== Leaf metabolites of Populus deltoides 'Shalinyang' after 48 h of feeding by Asian longhorned beetle adults ==

Poplar trees of the beetle-resistant cultivar 'Shalinyang' each carried one male and one female Asian longhorned beetle (Anoplophora glabripennis) for 48 hours, while control trees carried none. Leaves were taken at the edge of the feeding damage and profiled by untargeted reverse-phase LC-MS in positive mode. Insect chewing wounds tissue and triggers jasmonate signalling, the main hormonal pathway behind plant defences against herbivores.

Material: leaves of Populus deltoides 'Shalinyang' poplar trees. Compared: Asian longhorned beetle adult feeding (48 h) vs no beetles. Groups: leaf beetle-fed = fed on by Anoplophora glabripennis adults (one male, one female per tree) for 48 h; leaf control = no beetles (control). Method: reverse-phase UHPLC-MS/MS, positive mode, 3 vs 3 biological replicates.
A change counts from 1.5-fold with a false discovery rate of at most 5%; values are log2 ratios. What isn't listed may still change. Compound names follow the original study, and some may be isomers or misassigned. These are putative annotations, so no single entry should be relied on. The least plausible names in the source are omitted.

Of 88 compounds compared, 9 were higher and 3 lower in “leaf beetle-fed” than in “leaf control”.

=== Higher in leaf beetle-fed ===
Jasmonoylisoleucine: +6.2, 3/3 agree; Histidine: +5.2, 3/3 agree; LPC 18:3: +4.3, 3/3 agree; Ala-Pro: +3.7, 3/3 agree; LPC 18:0: +3.5, 3/3 agree; LPE 18:3: +2.9, 3/3 agree; LPC 18:2: +2.7, 3/3 agree; LPE 18:2: +2.4, 3/3 agree; Glu-Val: +2.2, 3/3 agree.

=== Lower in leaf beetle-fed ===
Arg-Leu: -4.4, 3/3 agree; Scopoletin: -3.7, 3/3 agree; Deoxyadenosine: -1.9, 3/3 agree.

Jasmonoyl-isoleucine, the active form of the wound hormone jasmonic acid, rises most strongly. Several lysophospholipids with 18:3, 18:2 and 18:0 chains also increase, in keeping with membrane lipid breakdown in damaged leaf tissue. The study had no mechanical-wounding control, so effects specific to the beetle cannot be separated from wounding, and traces of insect saliva or frass at the feeding margin cannot be ruled out.